Title: Triacylglycerol species in the liver of wild-type C57BL/6 mice fed regular chow

Livers were taken from male wild-type C57BL/6 mice kept on a standard high-carbohydrate chow diet. They served as lean controls in a study comparing them with leptin-deficient ob/ob mice and with a high-fat diet. For the last 14 days the mice drank deuterium-enriched water so that de novo lipogenesis, the synthesis of fatty acids from carbohydrate, could be traced. Intact lipids were extracted with chloroform and methanol and measured by reverse-phase LC-MS in positive ion mode.

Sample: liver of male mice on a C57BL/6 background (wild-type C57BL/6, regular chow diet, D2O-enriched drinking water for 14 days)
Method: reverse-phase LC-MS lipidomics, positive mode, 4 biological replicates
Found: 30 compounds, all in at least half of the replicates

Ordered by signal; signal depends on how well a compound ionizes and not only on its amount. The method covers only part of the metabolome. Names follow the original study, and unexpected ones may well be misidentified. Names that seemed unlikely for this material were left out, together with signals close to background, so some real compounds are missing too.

TG 52:3
TG 52:2
TG 52:4
TG 54:4
TG 54:3
TG 54:5
TG 50:2
TG 56:8
TG 56:6
TG 56:7
TG 50:1
TG 50:3
TG 54:2
TG 54:6
TG 52:5
TG 52:1
TG 56:5
TG 48:1
TG 56:4
TG 48:2
TG 54:7
TG 54:1
TG 48:0
TG 50:4
TG 56:9
TG 46:1
TG 52:6
TG 48:3
TG 54:8
TG 46:2

The species with 52 and 54 acyl carbons and two to four double bonds lead the list, with TG 52:3 first, which fits combinations of palmitate, oleate and linoleate. Shorter, more saturated species such as TG 46:1 and TG 48:0, which the study links to de novo lipogenesis, sit near the bottom.